Raboso Piave compared with Corvina red wines from Veneto, positive-ion LC-MS

Young 2016 wines made from two Veneto grape cultivars, Raboso Piave and Corvina, were collected from local wineries. All were fermented in stainless steel, sampled before malolactic fermentation without oak contact, and profiled by untargeted LC-MS in positive mode in one batch. Because both come from the same region, differences mainly reflect the grape variety and the wineries.

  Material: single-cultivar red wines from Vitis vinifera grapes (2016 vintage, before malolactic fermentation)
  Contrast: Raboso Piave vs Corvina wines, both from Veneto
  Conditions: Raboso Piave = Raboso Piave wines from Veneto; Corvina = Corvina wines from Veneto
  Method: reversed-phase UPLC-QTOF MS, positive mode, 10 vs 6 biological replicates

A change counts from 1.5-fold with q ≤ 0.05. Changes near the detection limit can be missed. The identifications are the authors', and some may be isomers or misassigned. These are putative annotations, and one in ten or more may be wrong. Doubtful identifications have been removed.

Of 34 compounds tested, 5 were higher and none lower in “Raboso Piave” than in “Corvina”.

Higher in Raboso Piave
metabolite,fold change,q
Cyanidin 3-glucoside,34-fold,1e-05
Cyanidin 3-(6''-acetylglucoside),31-fold,0.0006
Epigallocatechin-ethyl-malvidin 3-glucoside,13-fold,0.01
Delphinidin 3-glucoside,6.7-fold,0.01
Peonidin 3-glucoside,4.6-fold,0.01

The compounds higher in Raboso are mainly anthocyanins, led by cyanidin 3-glucoside and its acetylated form, which carry a di-hydroxylated B ring. Raboso is among the cultivars richest in these cyanidin pigments, in line with its profile of flavonoids with a disubstituted B ring, while Corvina is among the poorest.